Title: Metabolites identified in blood plasma of patients with stage IV non-small cell lung cancer (negative-ion LC-MS)

Blood plasma was collected before treatment from patients with stage IV non-small cell lung cancer who were about to start pembrolizumab, an anti-PD-1 antibody, combined with platinum-based chemotherapy. Patients were later classed as responders or non-responders by imaging. Small molecules were extracted with methanol and isopropanol, separated by reversed-phase liquid chromatography and detected by high-resolution mass spectrometry in negative-ion mode. Identities were assigned by matching to standards or to spectral libraries.

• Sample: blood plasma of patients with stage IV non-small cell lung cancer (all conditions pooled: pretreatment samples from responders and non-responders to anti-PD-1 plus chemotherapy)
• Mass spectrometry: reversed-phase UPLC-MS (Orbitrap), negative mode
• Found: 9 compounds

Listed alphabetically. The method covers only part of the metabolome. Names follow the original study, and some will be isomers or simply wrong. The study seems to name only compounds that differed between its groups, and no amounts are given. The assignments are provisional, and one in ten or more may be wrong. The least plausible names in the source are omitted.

• AMP
• Cyclamic acid
• Hypoxanthine
• LPC 18:2
• N-Acetylneuraminic acid
• Pregnenolone sulfate
• Taurodeoxycholic acid or Tauroursodeoxycholic acid or Taurochenodeoxycholic acid
• Ursodeoxycholic acid or Deoxycholic acid
• Xanthine

The names include a purine nucleotide (AMP) and two of its breakdown products (hypoxanthine, xanthine), a sialic acid, a sulfated neurosteroid, a lysophosphatidylcholine, and both taurine-conjugated and free bile acids. The bile acid isomers could not be told apart. Cyclamic acid is an artificial sweetener, so its presence most likely reflects diet.